# Lipid mediators in mouse bronchoalveolar lavage fluid 6 days after influenza A (PR8) infection versus mock

C57BL/6 mice were infected with the mouse-adapted influenza A strain A/Puerto Rico/8/34 (PR8) and their airways were lavaged 6 days later; mock-infected mice received PBS and were lavaged at day 19. Prostaglandins, leukotrienes, lipoxins and other oxygenated fatty acids were measured by targeted LC-MS/MS. Day 6 falls in the acute phase of viral pneumonia, when immune cells flood the airways.

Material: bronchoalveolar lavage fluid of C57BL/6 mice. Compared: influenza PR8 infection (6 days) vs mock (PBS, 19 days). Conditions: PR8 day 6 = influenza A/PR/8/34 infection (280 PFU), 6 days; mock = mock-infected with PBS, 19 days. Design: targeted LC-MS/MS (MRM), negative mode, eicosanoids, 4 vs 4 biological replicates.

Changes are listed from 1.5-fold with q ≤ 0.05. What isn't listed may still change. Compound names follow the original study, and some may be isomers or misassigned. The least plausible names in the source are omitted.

Of 69 compounds compared, 60 were higher and 1 lower in “PR8 day 6” than in “mock”.

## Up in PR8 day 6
Name	Fold	Same direction in
LXA4	150x	4/4
9,10-EpOME	110x	4/4
12,13-EpOME	50x	4/4
Prostaglandin J2	47x	4/4
20-HDoHE	32x	4/4
tetranor-12R-HETE	32x	4/4
5,6-EET	32x	4/4
19(20)-EpDPE	26x	4/4
15-HETE	21x	4/4
7-HDoHE	20x	4/4
8-HDoHE	20x	4/4
8,9-EET	19x	4/4
13-OxoODE	16x	4/4
19,20-DiHDPA	16x	4/4
16(17)-EpDPE	16x	4/4
LTE4	16x	4/4
13-HODE	14x	4/4
11-trans-LTE4	14x	4/4
16-HDoHE	14x	4/4
13-HDoHE	13x	4/4
9-HETE	13x	4/4
11-HETE	13x	4/4
9-HODE	12x	4/4
10-HDoHE	12x	4/4
8,9-DiHETrE	11x	4/4
9,10-DiHOME	11x	4/4
12-HEPE	10x	4/4
11,12-DiHETrE	10x	4/4
17-HDoHE	9.1x	4/4
18-HEPE	9x	4/4
5,15-DiHETE	8.8x	4/4
14,15-DiHETrE	8.7x	4/4
14-HDoHE	8.7x	4/4
6,15-Diketo-13,14-dihydro-PGF1a	8.5x	4/4
15-HETrE	7.8x	4/4
5-oxoETE	7.7x	4/4
12-HETE	7.4x	4/4
4-HDoHE	7.3x	4/4
5-HETE	7.1x	4/4
PGD2	7.1x	4/4
13,14-Dihydro-15-keto-PGE2	7.1x	4/4
13-HOTrE	7x	4/4
8-HETE	6.9x	4/4
12-epi-LTB4	6.7x	4/4
Prostaglandin E2	6.4x	4/4
5,6-DHET	6.1x	4/4
15-HEPE	5.9x	4/4
5-HETrE	5.4x	4/4
12,13-DiHOME	5.2x	4/4
11-HDoHE	5.1x	4/4
Arachidonic acid	4.6x	4/4
6-trans-12-epi-Leukotriene B4	4.5x	4/4
15-OxoEDE	4.2x	4/4
9-HOTrE	3.3x	4/4
LTC4	3.1x	4/4
HXB3	2.5x	4/4
13,14-Dihydro-15-keto-PGD2	2.4x	4/4
11,12-EET	2.1x	4/4
Prostaglandin F2alpha	2x	4/4
Prostaglandin A2	1.6x	4/4

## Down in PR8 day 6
Molecule	Fold	Same direction in
19-HETE	3.4x	4/4

Nearly every mediator measured is higher in infected lungs, with LXA4 and the linoleic acid epoxides 9,10- and 12,13-EpOME among the largest rises, alongside arachidonic acid epoxides such as 5,6-EET. Much of this likely reflects recruited leukocytes and exudate in the lavage. The controls were sampled about two weeks later than the infected mice.